TG 16:0_18:1_22:5

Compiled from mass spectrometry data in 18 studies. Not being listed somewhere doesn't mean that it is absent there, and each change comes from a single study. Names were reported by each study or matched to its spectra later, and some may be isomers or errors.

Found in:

liver (Mus musculus); 4 studies
kidney marrow (Danio rerio); 1 study
LIM1215 cells (Homo sapiens); 1 study
blood serum (Homo sapiens); 1 study
blood plasma (Homo sapiens); 1 study
OVCAR-8 cells (Homo sapiens); 1 study
786-O cells (Homo sapiens); 1 study
PANC-1 cells (Homo sapiens); 1 study
blood plasma (Mus musculus); 1 study
heart (Mus musculus); 1 study
skin (Mus musculus); 1 study
colon (Mus musculus); 1 study
milk (Mus musculus); 1 study
kidney (Mus musculus); 1 study
liver (Sus scrofa); 1 study

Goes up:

HSV-1 infection (18 h) vs mock [GM-CSF bone marrow-derived dendritic cells from C57BL/6J mice]: 1.7× (n=5)
high-fat diet vs normal control chow [kidneys of 8-month-old female C57BL/6J mice]: 1.8× (n=3)
MMD knockout vs non-targeting control [human OVCAR-8 ovarian carcinoma cells]: 2.6× (n=3)